== N-Acetylserine ==

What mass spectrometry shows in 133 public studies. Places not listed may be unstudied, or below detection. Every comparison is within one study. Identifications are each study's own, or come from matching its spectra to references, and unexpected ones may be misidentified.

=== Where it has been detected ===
* blood plasma (Homo sapiens) — 20 studies
* blood serum (Homo sapiens) — 10 studies
* blood serum (Mus musculus) — 10 studies
* feces (Homo sapiens) — 8 studies
* feces (Mus musculus) — 7 studies
* urine (Homo sapiens) — 6 studies
* liver (Mus musculus) — 4 studies
* cecal contents (Mus musculus) — 3 studies
* gastrocnemius muscle (Mus musculus) — 3 studies
* blood plasma (Mus musculus) — 3 studies
* head (Drosophila melanogaster) — 2 studies
* breast milk (Homo sapiens) — 2 studies
* quadriceps muscle (Mus musculus) — 2 studies
* brain (Mus musculus) — 2 studies
* grain (Oryza sativa) — 2 studies
* cultured cells (Staphylococcus aureus) — 2 studies
* blood serum (Sus scrofa) — 2 studies
* leaf (Amaranthus caudatus) — 1 study
* seed (Amaranthus caudatus) — 1 study
* leaf (Amaranthus cruentus) — 1 study
* seed (Amaranthus cruentus) — 1 study
* leaf (Amaranthus hypochondriacus) — 1 study
* seed (Amaranthus hypochondriacus) — 1 study
* taproot (Beta vulgaris) — 1 study
* milk (Bos taurus) — 1 study
* blood serum (Canis lupus familiaris) — 1 study
* whole body (Drosophila melanogaster) — 1 study
* blood plasma (Equus caballus) — 1 study
* feces (Felis catus) — 1 study
* cecum (Gallus gallus) — 1 study
* HEK293 cells (Homo sapiens) — 1 study
* HAP1 cells (Homo sapiens) — 1 study
* NCI-H2452 cells (Homo sapiens) — 1 study
* colostrum (Homo sapiens) — 1 study
* dried blood spot (Homo sapiens) — 1 study
* monocytes (Homo sapiens) — 1 study
* pluripotent stem cells (Homo sapiens) — 1 study
* definitive endoderm (Homo sapiens) — 1 study
* bronchial epithelial lining fluid (Homo sapiens) — 1 study
* nasal lavage fluid (Homo sapiens) — 1 study
* sputum (Homo sapiens) — 1 study
* Ramos cells (Homo sapiens) — 1 study
* B cells (Homo sapiens) — 1 study
* B cells (Homo sapiens with Human gammaherpesvirus 4) — 1 study
* PC-3M cells (Homo sapiens) — 1 study
* skin (Homo sapiens) — 1 study
* patient-derived xenograft tumor (Homo sapiens with Mus musculus) — 1 study
* breast tumor (Homo sapiens) — 1 study
* meconium (Homo sapiens) — 1 study
* leukocytes (Homo sapiens) — 1 study
* MCF-7 cells (Homo sapiens) — 1 study
* MDA-MB-231 cells (Homo sapiens) — 1 study
* glioblastoma xenograft (Homo sapiens with Mus musculus) — 1 study
* OVCAR-8 cells (Homo sapiens) — 1 study
* 786-O cells (Homo sapiens) — 1 study
* follicular fluid (Homo sapiens) — 1 study
* pancreas (Homo sapiens) — 1 study
* Panc 10.05 cells (Homo sapiens) — 1 study
* HepG2 cells (Homo sapiens) — 1 study
* leaf (Hordeum vulgare) — 1 study
* ISE6 cells (Ixodes scapularis) — 1 study
* ISE6 cells (Ixodes scapularis with Anaplasma phagocytophilum) — 1 study
* ISE6 cells (Ixodes scapularis with Borrelia burgdorferi) — 1 study
* ISE6 cells (Ixodes scapularis with Rickettsia buchneri) — 1 study
* anterior insular cortex (Macaca fascicularis) — 1 study
* parietal cortex (Macaca fascicularis) — 1 study
* primary visual cortex (Macaca fascicularis) — 1 study
* seed (Medicago truncatula) — 1 study
* brown adipocytes (Mus musculus) — 1 study
* hepatocellular carcinoma (Mus musculus) — 1 study
* MSIE cells (Mus musculus) — 1 study
* lung (Mus musculus) — 1 study
* intestinal contents (Mus musculus) — 1 study
* intestinal contents (Mus musculus with Escherichia coli) — 1 study
* small intestinal content (Mus musculus) — 1 study
* lens (Mus musculus) — 1 study
* lens fiber cells (Mus musculus) — 1 study
* epididymal white adipose tissue (Mus musculus) — 1 study
* skeletal muscle (Mus musculus) — 1 study
* visceral white adipose tissue (Mus musculus) — 1 study
* embryonic stem cells (Mus musculus) — 1 study
* prostate (Mus musculus) — 1 study
* placenta (Mus musculus) — 1 study
* fetal serum (Mus musculus) — 1 study
* cerebral cortex (Mus musculus) — 1 study
* embryonic fibroblasts (Mus musculus) — 1 study
* striatum (Mus musculus) — 1 study
* heart (Mus musculus) — 1 study
* cecal content (Rattus norvegicus) — 1 study
* blood serum (Rattus norvegicus) — 1 study
* urine (Rattus norvegicus) — 1 study
* cultured cells (Saccharomyces cerevisiae) — 1 study
* feces (Sus scrofa) — 1 study
* heart (Sus scrofa) — 1 study
* leaf (Vitis vinifera) — 1 study
* supragingival dental plaque (microbial community with Homo sapiens) — 1 study

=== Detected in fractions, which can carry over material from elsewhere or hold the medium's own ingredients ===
* duodenum, mucus (Camelus bactrianus) — 1 study
* jejunum, mucus (Camelus bactrianus) — 1 study
* ileum, mucus (Camelus bactrianus) — 1 study
* cultured cells, culture medium (Enterococcus faecalis) — 1 study
* gastric cancer organoids, culture medium (Homo sapiens) — 1 study
* Caco-2 cells, culture medium (Homo sapiens) — 1 study
* HCE-T cells, culture medium (Homo sapiens) — 1 study
* cultured cells, culture medium (Klebsiella aerogenes) — 1 study
* cultured cells, culture medium (Morganella morganii) — 1 study
* MSIE cells, culture medium (Mus musculus) — 1 study
* cultured cells, culture medium (Proteus mirabilis) — 1 study
* cultured cells, culture medium (Providencia stuartii) — 1 study
* cultured cells, culture medium (Staphylococcus aureus) — 1 study
* seawater, dissolved fraction (microbial community) — 1 study

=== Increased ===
* transplant recipients without GvHD (day 90) vs healthy sibling donors [EDTA blood plasma of adults]: 1.7× (n=31)
* transplant recipients at acute GvHD onset vs healthy sibling donors [EDTA blood plasma of adults]: 2× (n=12)
* podophyllotoxin (20 mg/kg/day) vs control [serum of Sprague-Dawley rats]: 1.5× (n=7)
* Charles River (hyperparasitemia-susceptible) vs Jackson (resistant) vendor mice [cecal content of 7-week-old female C57BL/6 mice]: 7.1× (n=6)
* Envigo (hyperparasitemia-susceptible) vs Jackson (resistant) vendor mice [cecal content of 7-week-old female C57BL/6 mice]: 4.9× (n=6)
* inflammatory bowel disease vs healthy controls [human feces]: 7.9× (n=43)
* intermittent fasting vs control [liver tissue of mice with MAFLD-associated hepatocellular carcinoma]: 1.9× (n=5)
* yogurt (fermented) vs non-fermented milk [lyophilized dairy products made from cow's milk]: 19× (n=5)

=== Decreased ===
* human serum vs RPMI medium [Staphylococcus aureus strain BPH2900 cells]: 5.6× (n=6)
* human serum vs RPMI medium [Staphylococcus aureus strain BPH2947 cells]: 7× (n=6)
* bacteria plus yeasts vs yeasts alone, at 4 weeks [feces of gnotobiotic C57BL/6J mice]: 3.8× (n=3)
* antibiotic treatment vs untreated [feces of female C57BL/6J mice]: 1.9× (n=8)
* esca scorched leaves vs healthy vines [leaves of field-grown Vitis vinifera 'Malvasia Fina' vines]: 1.6× (n=6)
* acute wound edge day 1 vs unwounded skin [skin biopsies from the lower leg of older human adults]: 1.6× (n=13)
* acute wound edge day 7 vs unwounded skin [skin biopsies from the lower leg of older human adults]: 2.1× (n=13)
* chronic venous ulcer edge vs unwounded skin [skin biopsies from the lower leg of older human adults]: 2.4× (n=9)